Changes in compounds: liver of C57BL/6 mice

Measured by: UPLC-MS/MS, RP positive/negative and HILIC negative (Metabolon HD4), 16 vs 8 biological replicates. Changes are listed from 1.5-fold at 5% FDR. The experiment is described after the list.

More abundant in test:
gamma-Tocopherol or beta-Tocopherol: 7×, 16/16 agree; CAR 22:4 (tentative): 4.7×, 16/16 agree; Cholest-4-en-3-one: 4.7×, 16/16 agree; UDP-glucuronic acid: 3.8×, 15/16 agree; CAR 20:2 (tentative): 3.6×, 16/16 agree; Sucrose: 3.3×, 16/16 agree; Allantoic acid: 3.2×, 16/16 agree; CAR 18:0: 2.7×, 16/16 agree; CAR 18:3 (tentative): 2.7×, 16/16 agree; CAR 18:2 (tentative): 2.6×, 16/16 agree; CAR 20:0 (tentative): 2.6×, 16/16 agree; CAR 22:6 (tentative): 2.6×, 16/16 agree; CAR 16:0: 2.5×, 16/16 agree; CAR 14:0: 2.5×, 16/16 agree; CAR 17:0 (tentative): 2.5×, 16/16 agree; CAR 20:1 (tentative): 2.3×, 16/16 agree; GDP: 2.3×, 11/11 agree.
3-Ureidopropionic acid: 2.3×, 16/16 agree; CAR 10:1: 2.2×, 16/16 agree; CAR 12:0: 2.2×, 16/16 agree; CAR 10:0: 2.2×, 16/16 agree; CAR 14:1 (tentative): 2.1×, 16/16 agree; CAR 8:0: 2×, 16/16 agree; Taurochenodeoxycholic acid sulfate: 2×, 16/16 agree; CAR 16:0;OH: 1.9×, 16/16 agree; CAR 20:4: 1.9×, 16/16 agree; CAR 18:1: 1.7×, 16/16 agree; 19,20-DiHDPA: 1.7×, 16/16 agree; Phosphocholine: 1.7×, 16/16 agree; Argininic acid (tentative): 1.7×, 16/16 agree; CAR 12:1: 1.7×, 16/16 agree; CAR 16:1 (tentative): 1.6×, 15/16 agree; CAR 8:0;DC: 1.6×, 12/12 agree; Pimeloylcarnitine or 3-Methyladipoylcarnitine: 1.6×, 16/16 agree.
CAR 20:3 (tentative): 1.6×, 16/16 agree; Cysteic acid: 1.6×, 16/16 agree; CAR 6:0: 1.5×, 16/16 agree; N1-Methyl-2-pyridone-5-carboxamide: 1.5×, 16/16 agree; IMP: 1.5×, 14/16 agree; CAR 4:0: 1.5×, 16/16 agree.

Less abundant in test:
7-Ketodeoxycholic acid: 13×, 14/14 agree; Phenyl glucuronide: 8.1×, 3/3 agree; Phenol sulfate: 3.8×, 16/16 agree; Cholic acid: 3.6×, 14/16 agree; Taurohyocholic acid (tentative): 3.5×, 14/14 agree; Glycomuricholic acid: 2.9×, 10/10 agree; Hydroxyproline: 2.7×, 16/16 agree; N2,N5-Diacetylornithine: 2.5×, 16/16 agree; Ala-Ala: 2.4×, 15/16 agree; Isovalerylglycine: 2.4×, 16/16 agree; Phe-Thr: 2.4×, 14/16 agree; gamma-Glu-Gly: 2.3×, 15/16 agree; Hypotaurine: 2.2×, 16/16 agree; 1-Ribosylimidazoleacetic acid (tentative): 2.2×, 15/16 agree.
beta-Muricholic acid: 2.2×, 14/16 agree; 3-Hydroxyisobutyric acid: 2.1×, 16/16 agree; Cysteine-glutathione disulfide: 2.1×, 15/15 agree; CAR 24:1 (tentative): 2.1×, 13/13 agree; Trimethylamine N-oxide: 2×, 16/16 agree; Phenylacetylglycine: 2×, 16/16 agree; N-Formylmethionine: 2×, 16/16 agree; Pantetheine: 2×, 16/16 agree; N-Palmitoylglycine: 1.9×, 15/16 agree; Glycerophosphoethanolamine: 1.9×, 16/16 agree; Imidazolelactic acid: 1.9×, 16/16 agree; 3-Hydroxybutyrylglycine: 1.8×, 16/16 agree; Catechol sulfate: 1.8×, 11/11 agree; N2-Acetyllysine: 1.8×, 16/16 agree.
1,5-Anhydroglucitol: 1.8×, 16/16 agree; Acetylglycine: 1.8×, 16/16 agree; 2,3-Dihydroxyisovaleric acid: 1.8×, 16/16 agree; 2-Hydroxy-3-methylpentanoic acid: 1.8×, 16/16 agree; Trigonelline: 1.8×, 8/8 agree; Leu-Gly: 1.8×, 16/16 agree; 2-Hydroxyisocaproic acid: 1.7×, 16/16 agree; Imidazoleacetic acid: 1.7×, 15/16 agree; Gly-Asn: 1.7×, 16/16 agree; 5-Aminopentanoic acid: 1.7×, 9/9 agree; 2-Hydroxy-3-methylbutyric acid: 1.7×, 16/16 agree; Tauromuricholic acid: 1.7×, 15/16 agree; Leu-Gln (tentative): 1.7×, 8/8 agree; Val-Thr: 1.7×, 13/16 agree.
Glycocholic acid: 1.6×, 10/11 agree; N-Acetylcitrulline: 1.6×, 15/16 agree; Indoleacetylglycine: 1.6×, 15/15 agree; Bilirubin: 1.6×, 16/16 agree; 2-Methylbutyrylglycine: 1.6×, 15/16 agree; 4-(Methylamino)butanoic acid: 1.6×, 16/16 agree; Indoxyl sulfate: 1.6×, 15/16 agree; Ser-Ser: 1.6×, 14/16 agree; Homoarginine: 1.6×, 14/16 agree; N2-Acetylornithine: 1.6×, 7/7 agree; Kynurenic acid: 1.5×, 12/16 agree; Leu-Pro: 1.5×, 16/16 agree; Guanidoacetic acid: 1.5×, 15/16 agree; Gly-Val: 1.5×, 10/11 agree.
4-Hydroxyglutamic acid: 1.5×, 13/16 agree; Retinol: 1.5×, 16/16 agree.

The comparison: high-fat high-sucrose diet vs low-fat low-sucrose diet. Male mice ate either a high-fat, high-sucrose diet or a low-fat, low-sucrose control diet for 12 weeks. The high-fat diet leads to obesity, hepatic steatosis and insulin resistance. Livers from two feeding studies with four- or six-hour fasts were analysed by untargeted LC-MS/MS. The diets differ in fat, sucrose and protein source, so compounds supplied by the food itself can change along with the host's metabolism.

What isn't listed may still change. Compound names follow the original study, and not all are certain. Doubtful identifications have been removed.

Acylcarnitines of nearly every chain length rise on the high-fat diet, consistent with increased hepatic fatty acid load. Several compounds produced or modified by gut bacteria fall, including 7-ketodeoxycholic acid, phenol sulfate, phenyl glucuronide and trimethylamine N-oxide. The branched-chain hydroxy acids 2-hydroxyisocaproic, 2-hydroxy-3-methylpentanoic and 2-hydroxy-3-methylbutyric acid also decrease. The rises in tocopherol and sucrose most likely reflect the composition of the diet.